**Asn-Glu**

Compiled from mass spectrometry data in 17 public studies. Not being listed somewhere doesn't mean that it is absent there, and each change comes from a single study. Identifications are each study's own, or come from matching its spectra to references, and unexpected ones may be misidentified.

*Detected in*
* intestinal contents (Cyprinus carpio) — 1 study
* cecal contents (Gallus gallus) — 1 study
* jejunal contents (Gallus gallus) — 1 study
* liver (Gallus gallus) — 1 study
* HK-2 cells (Homo sapiens) — 1 study
* colon (Macaca fascicularis) — 1 study
* feces (Mus musculus) — 1 study
* colon contents (Mus musculus) — 1 study
* intestinal contents (Mus musculus) — 1 study
* intestinal contents (Mus musculus with Escherichia coli) — 1 study
* colon (Rattus norvegicus) — 1 study
* intestine (Seriola dumerili) — 1 study
* intestinal contents (Siniperca chuatsi) — 1 study

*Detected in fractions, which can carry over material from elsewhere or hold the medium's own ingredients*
* cell suspension culture, soluble fraction (Arabidopsis thaliana) — 1 study
* cultured cells, culture medium (Enterococcus faecium) — 1 study
* cultured cells, culture medium (Lacticaseibacillus rhamnosus) — 1 study
* cultured cells, culture medium (Limosilactobacillus fermentum) — 1 study

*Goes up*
* Sphingomonas paucimobilis-conditioned vs uninoculated LB medium — LB broth culture supernatant for Sphingomonas paucimobilis — 1.7x (n=3)